**TG 52:5**

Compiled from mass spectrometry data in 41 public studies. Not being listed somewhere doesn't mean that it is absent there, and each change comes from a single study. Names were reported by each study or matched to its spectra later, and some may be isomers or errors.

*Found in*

* blood plasma (Homo sapiens): 6 studies
* blood serum (Homo sapiens): 4 studies
* liver (Mus musculus): 3 studies
* whole body (Anopheles coluzzii with Plasmodium falciparum): 1 study
* seedling (Arabidopsis thaliana): 1 study
* seed (Chenopodium album): 1 study
* seed (Chenopodium formosanum): 1 study
* seed (Chenopodium quinoa): 1 study
* blood plasma (Gadus morhua): 1 study
* blood (Homo sapiens): 1 study
* Huh7 cells (Homo sapiens): 1 study
* HEK293T cells (Homo sapiens): 1 study
* skeletal muscle (Homo sapiens): 1 study
* heart left ventricle (Homo sapiens): 1 study
* breast cancer cell lines (Homo sapiens): 1 study
* neuroblastoma PDX-derived organoid cells (Homo sapiens): 1 study
* breast milk (Homo sapiens): 1 study
* SH-SY5Y cells (Homo sapiens): 1 study
* esophageal squamous cell carcinoma cells (Homo sapiens): 1 study
* OVCAR-8 cells (Homo sapiens): 1 study
* monocyte-derived macrophages (Homo sapiens with Mycobacterium tuberculosis): 1 study
* embryonic fibroblasts (Mus musculus): 1 study
* gastrocnemius muscle (Mus musculus): 1 study
* C2C12 cells (Mus musculus): 1 study
* heart (Mus musculus): 1 study
* blood plasma (Mus musculus): 1 study
* brown adipose tissue (Mus musculus): 1 study
* alveolar macrophages (Mus musculus): 1 study
* ovary (Mytilus edulis): 1 study
* testis (Mytilus edulis): 1 study
* left ventricle (Papio anubis): 1 study
* liver (Rattus norvegicus): 1 study
* leaf (Solanum lycopersicum): 1 study
* berry (Vitis vinifera): 1 study
* ocean water column (microbial community): 1 study

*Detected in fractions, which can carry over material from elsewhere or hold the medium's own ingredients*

* liver, microsomes (Gadus morhua): 1 study
* Huh7 cells, Golgi apparatus (Homo sapiens): 1 study

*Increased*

* blood plasma of male C57BL/6J background mice; high-fat diet vs chow, wild type: 1.7x (n=9)
* blood plasma of male C57BL/6J background mice; high-fat diet vs chow, ob/ob: 9.1x (n=7)
* heart of mice; Taz knockout vs wild type, both on control chow: 2.7x (n=6)
* liver of female mice fed a high-fat, high-fructose, cholesterol-rich diet; hepatocyte PGC-1α4 overexpression vs Alb-Cre control, females on MASLD diet: 2.4x (n=10)
* liver of male mice fed a high-fat, high-fructose, cholesterol-rich diet; hepatocyte PGC-1α4 overexpression vs Alb-Cre control, males on MASLD diet: 1.8x (n=11)
* whole 11-day-old Arabidopsis thaliana seedlings grown on agar plates; ahp2,3,5 triple mutant vs wild type, without NaCl: 3.9x (n=5)
* whole 11-day-old Arabidopsis thaliana seedlings grown on agar plates; arr1,10,12 triple mutant vs wild type, without NaCl: 2.4x (n=5)
* whole 11-day-old Arabidopsis thaliana seedlings grown on agar plates; ahp2,3,5 triple mutant vs wild type, both 200 mM NaCl for 24 h: 3.6x (n=5)
* whole 11-day-old Arabidopsis thaliana seedlings grown on agar plates; arr1,10,12 triple mutant vs wild type, both 200 mM NaCl for 24 h: 2.9x (n=5)

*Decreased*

* blood plasma of male C57BL/6J background mice; ob/ob vs wild type, both on chow diet: 9.5x (n=7)
* blood plasma of male C57BL/6J background mice; ob/ob vs wild type, both on high-fat diet: 1.7x (n=9)
* SV40 large T-immortalized mouse embryonic fibroblasts; A769662 (8 h) vs DMSO: 3.1x (n=3)
* SV40 large T-immortalized mouse embryonic fibroblasts; A769662 plus erastin vs erastin alone (8 h): 2.1x (n=3)
* SV40 large T-immortalized mouse embryonic fibroblasts; TOFA (8 h) vs DMSO: 6x (n=3)
* SV40 large T-immortalized mouse embryonic fibroblasts; TOFA plus erastin vs erastin alone (8 h): 8.2x (n=3)
* human OVCAR-8 ovarian carcinoma cells; MMD re-expression vs empty vector, both in MMD knockout: 2.3x (n=3)
* human OVCAR-8 ovarian carcinoma cells; MMD overexpression vs empty vector, both with non-targeting sgRNA: 1.5x (n=3)

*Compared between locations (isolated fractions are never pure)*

* Mytilus edulis; ovary vs testis: 4x higher (n=43)